## Isorhamnetin

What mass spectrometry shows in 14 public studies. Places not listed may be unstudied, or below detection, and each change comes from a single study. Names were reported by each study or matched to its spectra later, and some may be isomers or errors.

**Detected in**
* wine (Vitis vinifera) | 3 studies
* leaf (Achyrocline satureioides) | 1 study
* leaf (Blanchetia heterotricha) | 1 study
* leaf (Calea cuneifolia) | 1 study
* leaf (Camellia lanceoleosa) | 1 study
* root (Camellia lanceoleosa) | 1 study
* stem (Camellia lanceoleosa) | 1 study
* flower (Camellia lanceoleosa) | 1 study
* leaf (Chresta exsucca) | 1 study
* leaf (Chresta martii) | 1 study
* leaf (Chresta plantaginifolia) | 1 study
* leaf (Chronopappus bifrons) | 1 study
* leaf (Eremanthus capitatus) | 1 study
* stem (Hemerocallis citrina) | 1 study
* leaf (Hemerocallis citrina) | 1 study
* flower (Hemerocallis citrina) | 1 study
* leaf (Lychnophora salicifolia) | 1 study
* flower (Salix songarica) | 1 study
* leaf (Salix songarica) | 1 study
* colon contents (Sus scrofa) | 1 study
* leaf (Vernonanthura phosphorica) | 1 study
* cane (Vitis vinifera) | 1 study
* pasture forage (microbial community) | 1 study
* fermented vegetable (microbial community with Brassica napus with Allium chrysanthum) | 1 study

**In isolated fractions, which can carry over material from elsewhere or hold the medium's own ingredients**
* flower, culture medium (Dendrobium officinale) | 1 study
* leaf, nanovesicles (Eruca vesicaria subsp. sativa) | 1 study
* fruit, extracellular vesicles (Hippophae rhamnoides) | 1 study

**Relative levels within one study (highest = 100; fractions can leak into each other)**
* Hemerocallis citrina: leaf 100, stem 16, flower 6, root 1

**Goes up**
* fermentation day 5 vs day 0 — Huang Suan fermented vegetable made from young rapeseed pods and Allium chrysanthum — 9.9-fold (n=3)
* fermentation day 10 vs day 0 — Huang Suan fermented vegetable made from young rapeseed pods and Allium chrysanthum — 12-fold (n=3)
* fermentation day 15 vs day 0 — Huang Suan fermented vegetable made from young rapeseed pods and Allium chrysanthum — 12-fold (n=3)
* fermentation day 20 vs day 0 — Huang Suan fermented vegetable made from young rapeseed pods and Allium chrysanthum — 12-fold (n=3)

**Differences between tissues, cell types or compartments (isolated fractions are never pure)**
* flowers vs roots — freeze-dried tissue of field-grown Hemerocallis citrina cv. Datonghuanghua plants — 66-fold higher (n=3, technical repeats)
* flowers vs leaves — freeze-dried tissue of field-grown Hemerocallis citrina cv. Datonghuanghua plants — 16-fold lower (n=3, technical repeats)
* leaves vs roots — freeze-dried tissue of field-grown Hemerocallis citrina cv. Datonghuanghua plants — 1100-fold higher (n=3, technical repeats)
* stem vs leaf — Camellia lanceoleosa — 3.1-fold higher (n=3)
* stems vs roots — freeze-dried tissue of field-grown Hemerocallis citrina cv. Datonghuanghua plants — 180-fold higher (n=3, technical repeats)